**7-Methylthioheptyl glucosinolate**

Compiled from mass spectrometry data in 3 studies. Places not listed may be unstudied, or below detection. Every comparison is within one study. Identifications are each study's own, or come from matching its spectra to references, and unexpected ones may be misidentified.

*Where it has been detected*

- seedling (Arabidopsis thaliana)	1 study
- flower (Arabidopsis thaliana)	1 study

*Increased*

- bglu23 bglu21 double mutant vs wild type, homogenates before incubation, in homogenates of aerial parts of 7-day-old Arabidopsis thaliana seedlings: 3.4× (n=3)

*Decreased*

- 200 mM NaCl (24 h) vs no NaCl, wild type, in whole 11-day-old Arabidopsis thaliana seedlings grown on agar plates: 1.6× (n=3)